Lipid levels across sixteen adipose depots in wild-type and APOE/LDLR double-knockout Wuzhishan pigs

Sixteen fat depots were taken from the same adult female Wuzhishan miniature pigs after a 24-hour fast. The depots include subcutaneous sites, visceral sites, fat around the heart, the aorta and the spleen, and bone marrow and intermuscular fat. Half the animals lacked both apolipoprotein E and the LDL receptor, which together clear cholesterol-rich lipoproteins from blood, so the double knockouts are strongly hypercholesterolaemic. Lipids were profiled by reversed-phase LC-MS in positive-ion mode.

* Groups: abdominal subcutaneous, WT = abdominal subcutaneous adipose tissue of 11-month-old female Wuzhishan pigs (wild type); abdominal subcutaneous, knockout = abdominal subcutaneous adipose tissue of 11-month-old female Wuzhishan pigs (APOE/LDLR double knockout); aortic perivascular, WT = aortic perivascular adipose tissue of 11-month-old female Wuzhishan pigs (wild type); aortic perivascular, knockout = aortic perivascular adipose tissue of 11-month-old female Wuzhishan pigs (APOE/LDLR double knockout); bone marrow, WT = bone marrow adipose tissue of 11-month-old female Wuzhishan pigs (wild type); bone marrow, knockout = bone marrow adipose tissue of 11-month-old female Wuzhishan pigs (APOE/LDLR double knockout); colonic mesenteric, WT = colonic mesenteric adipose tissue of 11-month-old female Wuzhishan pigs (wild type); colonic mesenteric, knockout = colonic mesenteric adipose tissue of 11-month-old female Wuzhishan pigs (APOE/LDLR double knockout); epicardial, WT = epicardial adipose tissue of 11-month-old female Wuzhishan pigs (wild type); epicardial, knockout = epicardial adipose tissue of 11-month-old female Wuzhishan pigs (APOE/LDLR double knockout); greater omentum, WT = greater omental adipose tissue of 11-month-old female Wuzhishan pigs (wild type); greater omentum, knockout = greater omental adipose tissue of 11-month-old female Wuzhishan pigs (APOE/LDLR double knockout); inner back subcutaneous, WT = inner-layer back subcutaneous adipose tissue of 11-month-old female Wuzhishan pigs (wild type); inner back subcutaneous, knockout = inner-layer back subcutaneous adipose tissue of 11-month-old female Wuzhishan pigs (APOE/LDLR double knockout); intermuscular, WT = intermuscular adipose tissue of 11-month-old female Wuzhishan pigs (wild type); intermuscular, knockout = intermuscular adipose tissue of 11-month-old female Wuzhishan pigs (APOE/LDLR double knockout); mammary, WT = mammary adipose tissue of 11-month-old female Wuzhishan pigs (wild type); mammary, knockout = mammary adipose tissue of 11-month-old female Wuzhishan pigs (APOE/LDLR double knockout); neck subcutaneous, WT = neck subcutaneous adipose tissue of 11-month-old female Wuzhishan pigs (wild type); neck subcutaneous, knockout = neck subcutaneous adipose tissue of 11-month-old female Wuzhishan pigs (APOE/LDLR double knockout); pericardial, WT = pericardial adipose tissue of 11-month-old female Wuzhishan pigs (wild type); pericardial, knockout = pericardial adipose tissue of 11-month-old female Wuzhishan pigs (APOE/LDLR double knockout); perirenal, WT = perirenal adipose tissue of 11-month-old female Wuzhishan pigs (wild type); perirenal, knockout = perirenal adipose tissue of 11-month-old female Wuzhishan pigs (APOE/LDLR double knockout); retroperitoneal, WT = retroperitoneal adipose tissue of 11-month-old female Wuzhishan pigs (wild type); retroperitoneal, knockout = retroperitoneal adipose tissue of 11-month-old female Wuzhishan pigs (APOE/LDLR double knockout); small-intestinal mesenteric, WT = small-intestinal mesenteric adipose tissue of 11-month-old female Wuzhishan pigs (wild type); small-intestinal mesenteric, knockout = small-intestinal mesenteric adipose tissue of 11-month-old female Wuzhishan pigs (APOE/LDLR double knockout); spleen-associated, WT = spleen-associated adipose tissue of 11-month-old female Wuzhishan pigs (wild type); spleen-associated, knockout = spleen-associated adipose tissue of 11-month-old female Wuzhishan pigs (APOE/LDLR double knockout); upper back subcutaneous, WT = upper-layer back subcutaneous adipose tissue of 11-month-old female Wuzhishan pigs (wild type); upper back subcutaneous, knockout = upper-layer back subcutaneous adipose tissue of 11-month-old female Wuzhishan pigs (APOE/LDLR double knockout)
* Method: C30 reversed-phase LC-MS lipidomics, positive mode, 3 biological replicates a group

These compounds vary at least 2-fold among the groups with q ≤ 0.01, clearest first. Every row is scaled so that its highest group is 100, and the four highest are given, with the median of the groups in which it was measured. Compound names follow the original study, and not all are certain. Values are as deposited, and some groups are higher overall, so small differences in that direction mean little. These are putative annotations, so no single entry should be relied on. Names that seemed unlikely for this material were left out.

| molecule | levels |
| --- | --- |
| Cer 18:1;O2/18:0 | small-intestinal mesenteric, knockout (100), colonic mesenteric, WT (90), aortic perivascular, knockout (81), bone marrow, WT (63), median of 32 (32) |
| LPC 16:1 | bone marrow, knockout (100), upper back subcutaneous, WT (97), mammary, knockout (82), inner back subcutaneous, WT (77), median of 32 (29) |
| LPE 20:4 | bone marrow, knockout (100), upper back subcutaneous, WT (79), intermuscular, WT (64), inner back subcutaneous, WT (51), median of 32 (23) |
| Cer 18:1;O2/23:0 | colonic mesenteric, knockout (100), colonic mesenteric, WT (79), bone marrow, WT (78), small-intestinal mesenteric, knockout (71), median of 32 (40) |
| CAR 14:0 | mammary, WT (100), epicardial, WT (87), epicardial, knockout (80), small-intestinal mesenteric, WT (65), median of 32 (26) |
| PE P-18:0/22:4 | epicardial, knockout (100), epicardial, WT (90), bone marrow, WT (90), aortic perivascular, knockout (82), median of 32 (27) |
| LPC 18:1 | bone marrow, knockout (100), upper back subcutaneous, WT (80), bone marrow, WT (71), mammary, knockout (68), median of 32 (38) |
| LPC P-18:0 | bone marrow, knockout (100), bone marrow, WT (86), aortic perivascular, knockout (58), intermuscular, knockout (44), median of 32 (24) |
| LPC 18:3 | upper back subcutaneous, WT (100), bone marrow, knockout (63), inner back subcutaneous, WT (59), inner back subcutaneous, knockout (51), median of 32 (23) |
| SM 18:1;O2/16:0 | aortic perivascular, knockout (100), bone marrow, WT (88), perirenal, knockout (83), neck subcutaneous, knockout (79), median of 32 (44) |
| Cer 18:1;O2/16:0 | intermuscular, knockout (100), aortic perivascular, knockout (96), bone marrow, WT (75), perirenal, knockout (68), median of 32 (34) |
| SM 18:1;O2/20:0 | bone marrow, WT (100), epicardial, WT (89), intermuscular, WT (76), epicardial, knockout (71), median of 32 (40) |
| CAR 2:0 | perirenal, knockout (100), intermuscular, knockout (81), epicardial, knockout (52), aortic perivascular, knockout (50), median of 32 (25) |
| LPC 20:4 | bone marrow, knockout (100), bone marrow, WT (66), upper back subcutaneous, WT (59), abdominal subcutaneous, knockout (58), median of 32 (32) |
| DG 16:0_18:0 | epicardial, knockout (100), small-intestinal mesenteric, knockout (93), colonic mesenteric, knockout (81), epicardial, WT (80), median of 32 (51) |
| CAR 16:1 | mammary, WT (100), bone marrow, WT (84), perirenal, knockout (78), intermuscular, knockout (53), median of 32 (25) |
| PI 18:0_20:4 | bone marrow, WT (100), epicardial, knockout (82), epicardial, WT (76), aortic perivascular, knockout (67), median of 32 (48) |

Several lysophosphatidylcholines and a lysophosphatidylethanolamine peak in bone marrow fat of knockout pigs. Bone marrow adipose tissue is intermixed with haematopoietic cells and blood, which likely contributes to these lipids. Because every depot comes from the same few animals per genotype, differences between depots share those individuals.